**Root metabolites of GIGANTEA-silenced hybrid aspen under prolonged NaCl versus water**

This RNAi line of hybrid aspen (Populus tremula × P. tremuloides) has reduced expression of GIGANTEA1 and GIGANTEA2, evening-phased proteins of the circadian clock. In Arabidopsis, GIGANTEA also interacts with the salt-tolerance (SOS) pathway. Potted plants were brought step by step to 150 mM NaCl and held there, or were given water, and roots were then profiled by gas chromatography–mass spectrometry.

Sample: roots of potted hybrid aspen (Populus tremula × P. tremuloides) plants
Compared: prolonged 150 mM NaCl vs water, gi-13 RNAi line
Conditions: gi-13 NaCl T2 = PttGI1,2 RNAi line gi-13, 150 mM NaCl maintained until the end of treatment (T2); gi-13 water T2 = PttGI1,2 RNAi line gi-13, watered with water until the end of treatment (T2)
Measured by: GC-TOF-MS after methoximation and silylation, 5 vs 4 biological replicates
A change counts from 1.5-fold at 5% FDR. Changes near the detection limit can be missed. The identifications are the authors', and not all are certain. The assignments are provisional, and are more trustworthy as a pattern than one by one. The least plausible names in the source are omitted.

Of 57 compounds tested, 4 were higher and 2 lower in “gi-13 NaCl T2” than in “gi-13 water T2”.

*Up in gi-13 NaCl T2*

| compound | fold change | consistent replicates |
| --- | --- | --- |
| myo-Inositol | 2.3-fold | 5/5 |
| Isoleucine | 2.1-fold | 5/5 |
| GABA | 1.9-fold | 5/5 |
| Proline | 1.8-fold | 5/5 |

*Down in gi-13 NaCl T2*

| name | fold change | consistent replicates |
| --- | --- | --- |
| Glucose | 3.3-fold | 5/5 |
| Fructose | 2.6-fold | 5/5 |

Proline, GABA and myo-inositol, all compounds associated with stress and osmotic adjustment, are higher under salt. Glucose and fructose are lower.